# Metabolites detected in Arabidopsis thaliana Col-0 leaves infected with avirulent Pseudomonas syringae pv. maculicola avrRpm1

Three rosette leaves of Col-0 plants were infiltrated with Pseudomonas syringae pv. maculicola ES4326 carrying the effector gene avrRpm1, and were harvested 48 hours later. In Col-0 this effector is recognised by the RPM1 resistance protein, which triggers effector-triggered immunity and a hypersensitive response that restricts bacterial growth. Such a local infection is a standard way to induce systemic acquired resistance in the rest of the plant. Extracts were profiled by reverse-phase LC-MS in both ion modes.

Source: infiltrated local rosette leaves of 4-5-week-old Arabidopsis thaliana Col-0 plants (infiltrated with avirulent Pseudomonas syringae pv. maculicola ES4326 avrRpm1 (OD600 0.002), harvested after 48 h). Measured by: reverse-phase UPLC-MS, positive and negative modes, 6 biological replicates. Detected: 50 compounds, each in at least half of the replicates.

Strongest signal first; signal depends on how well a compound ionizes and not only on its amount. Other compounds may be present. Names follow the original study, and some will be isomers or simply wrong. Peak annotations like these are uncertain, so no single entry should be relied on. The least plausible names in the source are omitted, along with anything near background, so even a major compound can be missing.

rank	name
1	Glutamine
2	Glutamic acid
3	8-Methylsulfinyloctyl isothiocyanate
4	Arginine
5	Agmatine
6	Glycerophosphocholine
7	Asparagine
8	Citrulline
9	Sinapic acid
10	Aspartic acid
11	Proline
12	Nicotianamine
13	Threonine
14	Cytidine
15	Leucine
16	Adenosine
17	Valine
18	Glucose 6-phosphate
19	Glutathione disulfide
20	1,2-Di-O-sinapoyl-beta-D-glucose
21	Citric acid
22	Phenylalanine
23	2-Aminoadipic acid
24	12-OPDA
25	Glycerophosphoglycerol
26	Allantoic acid
27	1-O-Sinapoyl-beta-D-glucose
28	AMP
29	LPC 16:0
30	LPC 18:3
31	Lysine
32	Pyroglutamic acid
33	Phytosphingosine
34	Methionine
35	1-(Malonylamino)cyclopropanecarboxylic acid
36	Gly-Pro
37	Histidine
38	Methionine sulfoxide
39	Indole-3-acetic acid
40	Ala-Pro
41	1-O-Indol-3-ylacetyl-beta-D-glucose
42	Pyridoxal
43	Pantothenic acid
44	Guanine
45	Galactosylglycerol
46	Ferulic acid
47	LPC 18:1
48	4-Aminobenzoic acid
49	DG 18:3_18:3
50	Coniferaldehyde glucoside

The strongest signals are glutamine, glutamic acid, 8-methylsulfinyloctyl isothiocyanate (which derives from a glucosinolate) and arginine. The infiltrated leaf also contains the inoculated bacteria, so a small part of the signal may come from them.